# Metabolites identified in human myometrium from women with adenomyosis (positive ion mode)

Uterine smooth muscle (myometrium) was collected at hysterectomy from women with adenomyosis, a disorder in which endometrial glands and stroma invade the myometrium and fibrosis develops. Samples with and without adenomyotic lesions were extracted in methanol/acetonitrile and analysed by reverse-phase liquid chromatography and mass spectrometry in positive ion mode. The names reported across all samples are listed together.

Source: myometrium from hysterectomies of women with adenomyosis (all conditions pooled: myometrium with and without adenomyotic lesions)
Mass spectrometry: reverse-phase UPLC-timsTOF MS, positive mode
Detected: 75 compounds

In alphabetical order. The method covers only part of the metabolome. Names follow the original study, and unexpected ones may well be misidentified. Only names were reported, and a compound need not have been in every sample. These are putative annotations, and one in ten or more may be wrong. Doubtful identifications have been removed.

5'-Methylthioadenosine
Adenine
Adenosine
ADP
Arg-Leu
Arg-Ser
Asn-Leu
Bilirubin
CAR 10:0
CAR 12:0
CAR 14:0
CAR 16:0
CAR 16:0;OH
CAR 18:0
CAR 18:1
CAR 18:2
CAR 20:4
CAR 2:0
CAR 3:0
CAR 4:0
CAR 4:0;OH
CAR 5:0
CAR 5:0;OH
CAR 6:0
CAR 8:0
Cortisone
FA 20:3
FAD
Gln-Ile
Glu-Ile
Glu-Lys
Glutathione
Glutathione disulfide
Guanosine
Heptadecanoic acid
His-Ile
His-Phe
Hypoxanthine
Ile-Arg
Ile-Asp
Ile-Gln
Ile-Ile
Ile-Leu
Leu-Asp
Linoleoyl ethanolamide
LPC 14:0
LPC 15:0
LPC 16:0
LPC 17:0
LPC 18:1
LPC 18:2
LPC 18:3
LPC 20:2
LPC 20:4
LPC 22:6
LPC O-16:0
LPC O-16:1
LPC O-18:0
LPC O-18:1
LPE 16:0
LPE 16:1
LPE 17:0
LPE 18:0
LPE 18:1
LPE 18:2
LPE 20:3
LPE 20:4
LPE 22:4
LPE 22:5
LPE 22:6
Lys-Ile
Lys-Leu
Lys-Pro
Nicotinamide
Oleoyl ethanolamide

Acylcarnitines form a nearly continuous series from acetylcarnitine (CAR 2:0) to long-chain species such as CAR 18:1 and CAR 20:4, and they reflect fatty acid transport into mitochondria. Lysophosphatidylcholines, including ether-linked forms, and lysophosphatidylethanolamines are also prominent, along with many short dipeptides. Some compounds, such as cortisone and bilirubin, may come partly from blood within the tissue.